== PC 18:0_20:5 ==

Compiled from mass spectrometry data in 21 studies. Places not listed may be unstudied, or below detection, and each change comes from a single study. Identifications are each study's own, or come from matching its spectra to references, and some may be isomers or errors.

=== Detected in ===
- blood serum (Homo sapiens)  4 studies
- liver (Mus musculus)  3 studies
- blood serum (Mus musculus)  2 studies
- coelomic fluid (Azumapecten farreri)  1 study
- blood serum (Bos taurus)  1 study
- sperm (Crassostrea gigas)  1 study
- oocytes (Crassostrea gigas)  1 study
- colorectal tumor (Homo sapiens)  1 study
- platelets (Homo sapiens)  1 study
- lung (Homo sapiens)  1 study
- MPC-5 cells (Mus musculus)  1 study
- milk (Mus musculus)  1 study
- kidney (Mus musculus)  1 study
- feces (Mus musculus)  1 study
- liver (Rattus norvegicus)  1 study

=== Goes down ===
- kidneys of 8-month-old female C57BL/6J mice | high-fat diet vs normal control chow | 2.7× (n=3)